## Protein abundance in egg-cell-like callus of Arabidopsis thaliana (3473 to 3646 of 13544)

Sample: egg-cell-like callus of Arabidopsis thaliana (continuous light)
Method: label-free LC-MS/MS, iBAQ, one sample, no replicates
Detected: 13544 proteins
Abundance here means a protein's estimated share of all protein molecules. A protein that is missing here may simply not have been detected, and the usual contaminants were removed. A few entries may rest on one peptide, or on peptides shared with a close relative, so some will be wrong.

{"gene": "OSB3", "description": "Protein OSB3, chloroplastic/mitochondrial", "amount (ppm)": 37}
{"gene": "NF-YC11", "description": "", "amount (ppm)": 37}
{"gene": "EOL1", "description": "Protein ENHANCER OF LHP1 1", "amount (ppm)": 37}
{"gene": "SH3P1", "description": "SH3 domain-containing protein 1", "amount (ppm)": 37}
{"gene": "MUB1", "description": "Membrane-anchored ubiquitin-fold protein 1", "amount (ppm)": 37}
{"gene": "PK", "description": "Pyridoxal kinase", "amount (ppm)": 37}
{"gene": "UNE15", "description": "", "amount (ppm)": 37}
{"gene": "At3g52570", "description": "AT3g52570/F22O6_50", "amount (ppm)": 37}
{"gene": "At1g77540", "description": "Acetyltransferase At1g77540", "amount (ppm)": 37}
{"gene": "At1g72170", "description": "MICOS complex subunit Mic10", "amount (ppm)": 37}
{"gene": "At5g23890", "description": "AT5G23890 protein", "amount (ppm)": 37}
{"gene": "PME31", "description": "Pectinesterase 31", "amount (ppm)": 37}
{"gene": "At3g50370", "description": "Uncharacterized protein", "amount (ppm)": 37}
{"gene": "CCH", "description": "Copper transport protein CCH", "amount (ppm)": 37}
{"gene": "LTPG7", "description": "Non-specific lipid transfer protein GPI-anchored 7", "amount (ppm)": 37}
{"gene": "RZ1C", "description": "Glycine-rich RNA-binding protein RZ1C", "amount (ppm)": 37}
{"gene": "At5g56590", "description": "Glucan endo-1,3-beta-glucosidase 13", "amount (ppm)": 37}
{"gene": "At3g63260", "description": "non-specific serine/threonine protein kinase", "amount (ppm)": 37}
{"gene": "MBD1", "description": "Methyl-CpG-binding domain-containing protein 1", "amount (ppm)": 37}
{"gene": "At3g08980", "description": "Mitochondrial inner membrane protease subunit 2", "amount (ppm)": 37}
{"gene": "ALEU", "description": "Thiol protease aleurain", "amount (ppm)": 37}
{"gene": "At2g25800", "description": "(thale cress) hypothetical protein", "amount (ppm)": 37}
{"gene": "At1g29030", "description": "Apoptosis inhibitory protein 5 (API5)", "amount (ppm)": 37}
{"gene": "DHS", "description": "Deoxyhypusine synthase", "amount (ppm)": 37}
{"gene": "CPN60B2", "description": "Chaperonin 60 subunit beta 2, chloroplastic", "amount (ppm)": 37}
{"gene": "At5g13970", "description": "U5 small nuclear ribonucleoprotein TSSC4", "amount (ppm)": 37}
{"gene": "RABG3E", "description": "Ras-related protein RABG3e", "amount (ppm)": 37}
{"gene": "REM1.4", "description": "Remorin 1.4", "amount (ppm)": 37}
{"gene": "At2g30720", "description": "Uncharacterized protein At2g30720", "amount (ppm)": 37}
{"gene": "MAD1", "description": "Mitotic spindle checkpoint protein MAD1", "amount (ppm)": 37}
{"gene": "At2g23820", "description": "5'-deoxynucleotidase", "amount (ppm)": 37}
{"gene": "MED9", "description": "Mediator of RNA polymerase II transcription subunit 9", "amount (ppm)": 37}
{"gene": "AT4G17720", "description": "", "amount (ppm)": 37}
{"gene": "At2g03690", "description": "Ubiquinone biosynthesis protein COQ4 homolog, mitochondrial", "amount (ppm)": 37}
{"gene": "URH2", "description": "Probable uridine nucleosidase 2", "amount (ppm)": 37}
{"gene": "PAP2", "description": "Probable plastid-lipid-associated protein 2, chloroplastic", "amount (ppm)": 37}
{"gene": "WAP", "description": "WPP domain-associated protein", "amount (ppm)": 37}
{"gene": "FSD2", "description": "Superoxide dismutase [Fe] 2, chloroplastic", "amount (ppm)": 37}
{"gene": "At3g18430", "description": "Calcineurin b subunit (Protein phosphatase 2b regulatory subunit)-like protein", "amount (ppm)": 37}
{"gene": "At5g58640", "description": "(thale cress) hypothetical protein", "amount (ppm)": 37}
{"gene": "CIPK8", "description": "CBL-interacting serine/threonine-protein kinase 8", "amount (ppm)": 37}
{"gene": "At5g64430", "description": "At5g64430", "amount (ppm)": 37}
{"gene": "TTM3", "description": "Triphosphate tunnel metalloenzyme 3", "amount (ppm)": 37}
{"gene": "At5g14050", "description": "U3 small nucleolar RNA-associated protein 18 homolog", "amount (ppm)": 37}
{"gene": "NUP96", "description": "Nuclear pore complex protein NUP96", "amount (ppm)": 36}
{"gene": "GAE1", "description": "UDP-glucuronate 4-epimerase 1", "amount (ppm)": 36}
{"gene": "MBF1B", "description": "Multiprotein-bridging factor 1b", "amount (ppm)": 36}
{"gene": "WLIM2B", "description": "LIM domain-containing protein WLIM2b", "amount (ppm)": 36}
{"gene": "NUP1", "description": "Nuclear pore complex protein NUP1", "amount (ppm)": 36}
{"gene": "AT1G80620", "description": "", "amount (ppm)": 36}
{"gene": "TIP1-3", "description": "Aquaporin TIP1-3", "amount (ppm)": 36}
{"gene": "ZDS1", "description": "Zeta-carotene desaturase, chloroplastic/chromoplastic", "amount (ppm)": 36}
{"gene": "At5g27450", "description": "Mevalonate kinase", "amount (ppm)": 36}
{"gene": "At3g13060", "description": "YTH domain-containing family protein", "amount (ppm)": 36}
{"gene": "At3g54970", "description": "D-aminoacid aminotransferase-like PLP-dependent enzymes superfamily protein", "amount (ppm)": 36}
{"gene": "UXS6", "description": "UDP-glucuronic acid decarboxylase 6", "amount (ppm)": 36}
{"gene": "At4g09340", "description": "Uncharacterized protein AT4g09340", "amount (ppm)": 36}
{"gene": "FDM4", "description": "Factor of DNA methylation 4", "amount (ppm)": 36}
{"gene": "At2g04940", "description": "Phospholipid scramblase", "amount (ppm)": 36}
{"gene": "TGD1", "description": "Protein TRIGALACTOSYLDIACYLGLYCEROL 1, chloroplastic", "amount (ppm)": 36}
{"gene": "FDM1", "description": "Factor of DNA methylation 1", "amount (ppm)": 36}
{"gene": "At5g14430", "description": "Probable methyltransferase PMT9", "amount (ppm)": 36}
{"gene": "BAG1", "description": "BAG family molecular chaperone regulator 8, chloroplastic", "amount (ppm)": 36}
{"gene": "At4g18030", "description": "Probable methyltransferase PMT14", "amount (ppm)": 36}
{"gene": "At4g01897", "description": "At4g01897", "amount (ppm)": 36}
{"gene": "TUBB5", "description": "Tubulin beta-5 chain", "amount (ppm)": 36}
{"gene": "At5g67350", "description": "At5g67350", "amount (ppm)": 36}
{"gene": "AIG2LC", "description": "AIG2-like protein C", "amount (ppm)": 36}
{"gene": "CYB", "description": "Transmembrane emp24 domain-containing protein p24delta4", "amount (ppm)": 36}
{"gene": "PDK", "description": "[Pyruvate dehydrogenase (acetyl-transferring)] kinase, mitochondrial", "amount (ppm)": 36}
{"gene": "OSCA1.8", "description": "Hyperosmolality-gated Ca2+ permeable channel 1.8", "amount (ppm)": 36}
{"gene": "NUDT23", "description": "Nudix hydrolase 23, chloroplastic", "amount (ppm)": 36}
{"gene": "At2g26780", "description": "ARM repeat superfamily protein", "amount (ppm)": 36}
{"gene": "PP2A2", "description": "Serine/threonine-protein phosphatase PP2A-2 catalytic subunit", "amount (ppm)": 36}
{"gene": "At5g60590", "description": "Threonylcarbamoyl-AMP synthase", "amount (ppm)": 36}
{"gene": "At3g42630", "description": "Pentatricopeptide repeat-containing protein At3g42630", "amount (ppm)": 36}
{"gene": "KIN13B", "description": "Kinesin-like protein KIN-13B", "amount (ppm)": 36}
{"gene": "MIRO2", "description": "Mitochondrial Rho GTPase 2", "amount (ppm)": 36}
{"gene": "AMI1", "description": "Amidase 1", "amount (ppm)": 36}
{"gene": "THO3", "description": "THO complex subunit 3", "amount (ppm)": 36}
{"gene": "At5g15270", "description": "RNA-binding KH domain-containing protein", "amount (ppm)": 36}
{"gene": "RH47", "description": "DEAD-box ATP-dependent RNA helicase 47, mitochondrial", "amount (ppm)": 36}
{"gene": "MSRA3", "description": "Peptide methionine sulfoxide reductase A3", "amount (ppm)": 36}
{"gene": "PELPK1", "description": "Protein PELPK1", "amount (ppm)": 36}
{"gene": "MS2", "description": "5-methyltetrahydropteroyltriglutamate--homocysteine methyltransferase 2", "amount (ppm)": 36}
{"gene": "At5g60030", "description": "Uncharacterized protein", "amount (ppm)": 36}
{"gene": "GAPCP2", "description": "Glyceraldehyde-3-phosphate dehydrogenase GAPCP2, chloroplastic", "amount (ppm)": 36}
{"gene": "CBL4", "description": "Calcineurin B-like protein 4", "amount (ppm)": 36}
{"gene": "GEBPL", "description": "GLABROUS1 enhancer-binding protein-like", "amount (ppm)": 36}
{"gene": "HIPL1", "description": "HIPL1 protein", "amount (ppm)": 36}
{"gene": "RH28", "description": "DEAD-box ATP-dependent RNA helicase 28", "amount (ppm)": 36}
{"gene": "At4g00090", "description": "AT4g00090/F6N15_8", "amount (ppm)": 36}
{"gene": "At3g15980", "description": "Coatomer subunit beta'-3", "amount (ppm)": 36}
{"gene": "COIL", "description": "Coilin", "amount (ppm)": 36}
{"gene": "THIM", "description": "Hydroxyethylthiazole kinase", "amount (ppm)": 36}
{"gene": "RPL35AD", "description": "Large ribosomal subunit protein eL33x", "amount (ppm)": 36}
{"gene": "RBP47A", "description": "Polyadenylate-binding protein RBP47A", "amount (ppm)": 36}
{"gene": "UPL3", "description": "E3 ubiquitin-protein ligase UPL3", "amount (ppm)": 36}
{"gene": "At4g32285", "description": "Probable clathrin assembly protein At4g32285", "amount (ppm)": 36}
{"gene": "PBC2", "description": "Proteasome subunit beta type-3-B", "amount (ppm)": 36}
{"gene": "At1g11320", "description": "GDSL esterase/lipase", "amount (ppm)": 36}
{"gene": "At1g11820", "description": "Glucan endo-1,3-beta-glucosidase 1", "amount (ppm)": 36}
{"gene": "AT4G02720", "description": "", "amount (ppm)": 36}
{"gene": "ARAC6", "description": "Rac-like GTP-binding protein ARAC6", "amount (ppm)": 36}
{"gene": "PYR1", "description": "Abscisic acid receptor PYR1", "amount (ppm)": 35}
{"gene": "SEC24C", "description": "Protein transport protein SEC24 C", "amount (ppm)": 35}
{"gene": "UBP3", "description": "Ubiquitin carboxyl-terminal hydrolase 3", "amount (ppm)": 35}
{"gene": "UBP10", "description": "Ubiquitin carboxyl-terminal hydrolase 10", "amount (ppm)": 35}
{"gene": "CKA3", "description": "Casein kinase II subunit alpha-3", "amount (ppm)": 35}
{"gene": "GPAT4", "description": "Glycerol-3-phosphate 2-O-acyltransferase 4", "amount (ppm)": 35}
{"gene": "SQS1", "description": "Squalene synthase 1", "amount (ppm)": 35}
{"gene": "At1g60620", "description": "DNA-directed RNA polymerases I and III subunit RPAC1", "amount (ppm)": 35}
{"gene": "At4g36960", "description": "RRM domain-containing protein", "amount (ppm)": 35}
{"gene": "UGT74F1", "description": "Flavonol 7-O-beta-glucosyltransferase UGT74F1", "amount (ppm)": 35}
{"gene": "VPS18", "description": "Vacuolar sorting protein 18", "amount (ppm)": 35}
{"gene": "At1g69510", "description": "cAMP-regulated phosphoprotein 19-related protein", "amount (ppm)": 35}
{"gene": "RPL35AC", "description": "Large ribosomal subunit protein eL33y", "amount (ppm)": 35}
{"gene": "At5g45020", "description": "AT5g45020/K21C13_21", "amount (ppm)": 35}
{"gene": "CAR6", "description": "Protein C2-DOMAIN ABA-RELATED 6", "amount (ppm)": 35}
{"gene": "SUC4", "description": "Sucrose transport protein SUC4", "amount (ppm)": 35}
{"gene": "RH13", "description": "DEAD-box ATP-dependent RNA helicase 13", "amount (ppm)": 35}
{"gene": "At2g05260", "description": "(thale cress) hypothetical protein", "amount (ppm)": 35}
{"gene": "NAC052", "description": "NAC domain containing protein 52", "amount (ppm)": 35}
{"gene": "EHD1", "description": "EH domain-containing protein 1", "amount (ppm)": 35}
{"gene": "GET3C", "description": "ATPase GET3C", "amount (ppm)": 35}
{"gene": "NIC1", "description": "Nicotinamidase 1", "amount (ppm)": 35}
{"gene": "BIG", "description": "Auxin transport protein BIG", "amount (ppm)": 35}
{"gene": "AAO2", "description": "Indole-3-acetaldehyde oxidase", "amount (ppm)": 35}
{"gene": "At3g13224", "description": "Uncharacterized protein At3g13224", "amount (ppm)": 35}
{"gene": "At5g12100", "description": "Pentatricopeptide repeat-containing protein At5g12100, mitochondrial", "amount (ppm)": 35}
{"gene": "At5g22040", "description": "At5g22040", "amount (ppm)": 35}
{"gene": "FTSH10", "description": "ATP-dependent zinc metalloprotease FTSH 10, mitochondrial", "amount (ppm)": 35}
{"gene": "COX6A", "description": "Cytochrome c oxidase subunit 6a, mitochondrial", "amount (ppm)": 35}
{"gene": "At1g12830", "description": "F13K23.8 protein", "amount (ppm)": 35}
{"gene": "ERD10", "description": "Dehydrin ERD10", "amount (ppm)": 35}
{"gene": "PATROL1", "description": "Protein unc-13 homolog", "amount (ppm)": 35}
{"gene": "At4g10620", "description": "Uncharacterized protein", "amount (ppm)": 35}
{"gene": "At4g21570", "description": "Organic solute transporter ostalpha protein (DUF300)", "amount (ppm)": 35}
{"gene": "GTS1", "description": "WD repeat-containing protein GTS1", "amount (ppm)": 35}
{"gene": "AHP2", "description": "Histidine-containing phosphotransfer protein 2", "amount (ppm)": 35}
{"gene": "ATG7", "description": "Ubiquitin-like modifier-activating enzyme atg7", "amount (ppm)": 35}
{"gene": "CLSC5", "description": "Probable methyltransferase At1g29790", "amount (ppm)": 35}
{"gene": "At5g45160", "description": "Protein ROOT HAIR DEFECTIVE 3 homolog 2", "amount (ppm)": 35}
{"gene": "PBB2", "description": "Proteasome subunit beta type-7-B", "amount (ppm)": 35}
{"gene": "RH29", "description": "Putative DEAD-box ATP-dependent RNA helicase 29", "amount (ppm)": 35}
{"gene": "At4g06599", "description": "Ubiquitin-like domain-containing CTD phosphatase", "amount (ppm)": 35}
{"gene": "AKR4C11", "description": "Aldo-keto reductase family 4 member C11", "amount (ppm)": 35}
{"gene": "PME12", "description": "Probable pectinesterase/pectinesterase inhibitor 12", "amount (ppm)": 35}
{"gene": "At5g64160", "description": "(thale cress) hypothetical protein", "amount (ppm)": 35}
{"gene": "PSS1", "description": "CDP-diacylglycerol--serine O-phosphatidyltransferase 1", "amount (ppm)": 34}
{"gene": "RPT4B", "description": "26S proteasome regulatory subunit S10B homolog B", "amount (ppm)": 34}
{"gene": "At1g53460", "description": "At1g53460/T3F20_21", "amount (ppm)": 34}
{"gene": "At1g29670", "description": "GDSL esterase/lipase At1g29670", "amount (ppm)": 34}
{"gene": "At4g18596", "description": "Pollen-specific protein-like At4g18596", "amount (ppm)": 34}
{"gene": "G6PD3", "description": "Glucose-6-phosphate 1-dehydrogenase 3, chloroplastic", "amount (ppm)": 34}
{"gene": "LOX6", "description": "Lipoxygenase 6, chloroplastic", "amount (ppm)": 34}
{"gene": "At4g14145", "description": "At4g14145", "amount (ppm)": 34}
{"gene": "AT5G39600", "description": "", "amount (ppm)": 34}
{"gene": "PAPS1", "description": "Nuclear poly(A) polymerase 1", "amount (ppm)": 34}
{"gene": "At2g38680", "description": "5'-nucleotidase", "amount (ppm)": 34}
{"gene": "At1g69210", "description": "(thale cress) hypothetical protein", "amount (ppm)": 34}
{"gene": "At5g24260", "description": "At5g24260", "amount (ppm)": 34}
{"gene": "At4g11160", "description": "Translation initiation factor IF-2, mitochondrial", "amount (ppm)": 34}
{"gene": "RAP74", "description": "Transcription initiation factor IIF subunit alpha", "amount (ppm)": 34}
{"gene": "At4g24290", "description": "MACPF domain-containing protein At4g24290", "amount (ppm)": 34}
{"gene": "At3g62140", "description": "FAM192A/Fyv6 N-terminal domain-containing protein", "amount (ppm)": 34}
{"gene": "FHA2", "description": "FHA domain-containing protein FHA2", "amount (ppm)": 34}
{"gene": "HERK1", "description": "Receptor-like protein kinase HERK 1", "amount (ppm)": 34}
{"gene": "TAP46", "description": "PP2A regulatory subunit TAP46", "amount (ppm)": 34}
{"gene": "At5g52890", "description": "AT hook motif-containing protein", "amount (ppm)": 34}
{"gene": "SNAP33", "description": "SNAP25 homologous protein SNAP33", "amount (ppm)": 34}
{"gene": "GEM", "description": "GLABRA2 expression modulator", "amount (ppm)": 34}
{"gene": "GLUTRBP", "description": "Glutamyl-tRNA reductase-binding protein, chloroplastic", "amount (ppm)": 34}
{"gene": "RDM1", "description": "Protein RDM1", "amount (ppm)": 34}